# Positive-mode metabolite levels in mouse kidney 10 days after ischemia-reperfusion, with vehicle or roxadustat

Adult male C57BL/6 mice had one renal pedicle clamped for 45 minutes or underwent sham surgery. Starting 3 days later, the injured mice were given daily intraperitoneal roxadustat (FG4592, 10 mg/kg) or vehicle, and kidneys were collected at day 10. Roxadustat is an anti-anemia drug that stabilizes hypoxia-inducible factors by blocking the prolyl hydroxylases that normally degrade them.

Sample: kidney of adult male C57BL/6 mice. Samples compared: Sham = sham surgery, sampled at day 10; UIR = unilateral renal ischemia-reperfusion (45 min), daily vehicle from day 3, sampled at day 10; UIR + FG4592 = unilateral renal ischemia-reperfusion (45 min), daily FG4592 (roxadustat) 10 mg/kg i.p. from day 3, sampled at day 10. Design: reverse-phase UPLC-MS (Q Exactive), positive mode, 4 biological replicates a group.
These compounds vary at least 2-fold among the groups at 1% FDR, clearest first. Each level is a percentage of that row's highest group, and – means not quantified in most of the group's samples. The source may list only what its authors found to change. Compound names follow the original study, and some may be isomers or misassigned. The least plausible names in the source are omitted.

| compound | Sham | UIR | UIR + FG4592 |
| --- | --- | --- | --- |
| 5-Hydroxylysine | 100 | 6 | 6 |
| Kynurenic acid | 100 | 5 | 3 |
| AMP | 4 | 78 | 100 |
| CDP-choline | 100 | 2 | 4 |
| 1-Methylhistidine | 100 | 11 | 14 |
| Phenylacetylglycine | 100 | 9 | 7 |
| Creatinine | 100 | 23 | 21 |
| N6-Acetyllysine | 100 | 17 | 21 |
| Carnosine | 100 | 12 | 16 |
| Methionine | 100 | 18 | 17 |
| Guanosine | 100 | 21 | 17 |
| Uric acid | 19 | 100 | 95 |
| GMP | 100 | 15 | 37 |
| Thiamine | 100 | 19 | 22 |
| Uridine | 100 | 26 | 21 |
| Riboflavin | 100 | 22 | 26 |
| Pantothenic acid | 100 | 25 | 34 |
| Nicotinamide | 100 | 32 | 26 |
| UMP | 100 | 25 | 34 |
| Thiamine monophosphate | 100 | 26 | 22 |
| Corticosterone | 100 | 34 | 33 |
| Arginine | 100 | 32 | 59 |
| Histidine | 100 | 46 | 42 |
| Lysine | 100 | 44 | 43 |
| CMP | 100 | 43 | 59 |
| 5'-Methylthioadenosine | 100 | 46 | 46 |
| Sphingosine | 42 | 100 | 86 |

Sham kidneys hold the highest levels of kynurenic acid, phenylacetylglycine, creatinine, carnosine and several B vitamins (thiamine, riboflavin, pantothenic acid, nicotinamide). AMP and uric acid are instead highest in the injured kidneys, whether or not the mice received roxadustat. The post-ischemic kidney has lost tubules and gained inflammatory and fibrotic tissue, which shapes these profiles.